== Tyr-Ala ==

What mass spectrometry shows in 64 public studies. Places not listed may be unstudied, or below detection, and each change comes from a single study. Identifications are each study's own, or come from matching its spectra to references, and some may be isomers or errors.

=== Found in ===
- feces (Mus musculus) [8 studies]
- feces (Homo sapiens) [7 studies]
- colon contents (Mus musculus) [3 studies]
- liver (Mus musculus) [3 studies]
- colon (Mus musculus) [2 studies]
- intestinal contents (Acrossocheilus fasciatus) [1 study]
- salivary gland (Aedes aegypti) [1 study]
- jejunal contents (Anas platyrhynchos) [1 study]
- mycelium (Aspergillus fumigatus) [1 study]
- liver (Bos grunniens) [1 study]
- blood serum (Bos taurus) [1 study]
- uterus (Capra hircus) [1 study]
- hindgut (Cyprinus carpio) [1 study]
- hindgut (Cyprinus carpio with Aeromonas hydrophila) [1 study]
- intestinal contents (Cyprinus carpio) [1 study]
- cultured cells (Escherichia coli) [1 study]
- cecal contents (Gallus gallus) [1 study]
- blood serum (Homo sapiens) [1 study]
- colorectal tumor (Homo sapiens) [1 study]
- diabetic foot ulcer (Homo sapiens with Staphylococcus aureus) [1 study]
- biliary organoids (Homo sapiens) [1 study]
- activated T cells (Homo sapiens) [1 study]
- cultured cells (Klebsiella pneumoniae) [1 study]
- duodenal contents (Mus musculus) [1 study]
- jejunal contents (Mus musculus) [1 study]
- ileal contents (Mus musculus) [1 study]
- jejunum (Mus musculus) [1 study]
- tumor-associated macrophages (Mus musculus) [1 study]
- intestinal contents (Mus musculus) [1 study]
- gut contents (Mus musculus) [1 study]
- liver (Oncorhynchus mykiss) [1 study]
- feces (Panthera tigris altaica) [1 study]
- rhizome (Paris fargesii) [1 study]
- rhizome (Paris forrestii) [1 study]
- rhizome (Paris polyphylla) [1 study]
- rhizome (Paris polyphylla var. yunnanensis) [1 study]
- flower (Piper sarmentosum) [1 study]
- fruit (Piper sarmentosum) [1 study]
- hemolymph (Plagiodera versicolora) [1 study]
- fruiting body (Pleurotus geesteranus) [1 study]
- intestinal contents (Rattus norvegicus) [1 study]
- intestinal contents (Siniperca chuatsi) [1 study]
- cultured cells (Streptomyces virginiae) [1 study]
- feces (Sus scrofa) [1 study]
- biceps femoris muscle (Sus scrofa) [1 study]
- fruiting body (Tremella fuciformis) [1 study]
- anammox biofilm (microbial community) [1 study]
- fermented soybean (microbial community with Glycine max) [1 study]

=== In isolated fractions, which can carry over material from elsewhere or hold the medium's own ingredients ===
- cell suspension culture, soluble fraction (Arabidopsis thaliana) [1 study]
- leaf surface, surface exudates (Lactuca sativa with Escherichia coli) [1 study]
- cultured cells, culture medium (Limosilactobacillus fermentum) [1 study]
- cultured cells, culture medium (Saccharomyces cerevisiae) [1 study]
- cultured cells, culture medium (Saccharomyces cerevisiae with Weissella confusa) [1 study]
- cultured cells, extracellular vesicles (Shewanella oneidensis) [1 study]
- cultured cells, culture medium (Streptomyces sp. HU2014) [1 study]
- cultured cells, culture medium (Weissella confusa) [1 study]

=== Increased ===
- high-fat diet vs control diet [feces of mice]: 5.2× (n=3)
- day 5 pre-fermentation vs day 0 steamed beans [black soybeans during Sojae Semen Praeparatum fermentation]: 5.6× (n=3)
- day 20 post-fermentation vs day 0 steamed beans [black soybeans during Sojae Semen Praeparatum fermentation]: 20× (n=3)

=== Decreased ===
- Weissella confusa-conditioned medium vs fresh YPDM [culture supernatant of Saccharomyces cerevisiae F23]: 1.8× (n=3)
- after vs before S. cerevisiae F23 cultivation in Weissella-conditioned medium [culture supernatant of Saccharomyces cerevisiae F23 vs culture supernatant of Weissella confusa AR1038 grown in YPDM, filter-sterilized]: 1.8× (n=3)
- Hypsizygus marmoreus vs none, both on a high-fat diet [feces of mice]: 3× (n=5)

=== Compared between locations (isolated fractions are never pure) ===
- colonic vs duodenal contents, control mice [Mus musculus]: 4.8× lower (n=6)